Klebsiella pneumoniae isolate KPC2: metabolite changes after transfer to human serum versus RPMI 1640

Klebsiella pneumoniae isolate KPC2 was grown overnight in LB and then incubated in pooled human serum for 2 h or in RPMI 1640 medium, as a model of adaptation to the bloodstream during sepsis. Cells were quenched in cold PBS, washed and extracted. Polar metabolites were profiled by HILIC LC-MS in negative ion mode.

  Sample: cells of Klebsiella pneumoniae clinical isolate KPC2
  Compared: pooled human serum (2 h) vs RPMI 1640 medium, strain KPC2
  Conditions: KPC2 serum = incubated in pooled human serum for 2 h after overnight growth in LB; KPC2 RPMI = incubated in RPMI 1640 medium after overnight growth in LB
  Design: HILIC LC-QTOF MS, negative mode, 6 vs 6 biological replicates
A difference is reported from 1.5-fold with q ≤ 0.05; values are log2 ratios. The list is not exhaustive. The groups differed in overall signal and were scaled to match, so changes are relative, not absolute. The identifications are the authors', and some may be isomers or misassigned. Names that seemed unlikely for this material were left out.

Of 99 compounds tested, 6 were higher and 19 lower in “KPC2 serum” than in “KPC2 RPMI”.

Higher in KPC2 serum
compound	log2 fold change	consistent replicates	q
5'-Methylthioadenosine	+1.8	6/6	0.001
Cysteine	+1.2	6/6	0.01
FAD	+0.8	6/6	0.001
Palmitic acid	+0.7	6/6	0.001
Myristic acid	+0.7	6/6	0.0001
Acetyl-CoA	+0.6	6/6	0.0007

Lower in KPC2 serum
molecule	log2 fold change	consistent replicates	q
cis-Aconitic acid	-5.4	3/3	0.0001
Thiamine pyrophosphate	-2.9	4/4	0.0005
Phosphoenolpyruvic acid	-2.8	6/6	0.006
Ribose 5-phosphate	-2.1	6/6	0.002
Glucose 1-phosphate	-1.7	6/6	0.006
Glucose 6-phosphate	-1.6	6/6	0.01
NADPH	-1.4	5/6	0.05
Cytosine	-1.4	6/6	0.01
N-Acetylornithine	-1.4	6/6	0.04
3-Phosphoglyceric acid	-1.4	6/6	0.02
Erythrose 4-phosphate	-1.3	6/6	0.007
NADH	-1.3	6/6	0.006
CMP	-1.3	5/6	0.04
4-Hydroxyphenylpyruvic acid	-1.2	6/6	0.002
Citric acid	-1.2	6/6	0.01
Glyceraldehyde 3-phosphate	-1.0	6/6	0.03
Malic acid	-1.0	6/6	0.006
Orotic acid	-0.9	6/6	0.02
Fumaric acid	-0.8	6/6	0.007

In serum, phosphorylated intermediates of glycolysis and the pentose phosphate pathway are lower. These include phosphoenolpyruvate, ribose 5-phosphate, glucose 1- and 6-phosphate, 3-phosphoglycerate and erythrose 4-phosphate. cis-Aconitate drops most sharply, and NADH and NADPH also fall. Among the rises are 5'-methylthioadenosine, a by-product of polyamine synthesis, and the fatty acids palmitate and myristate.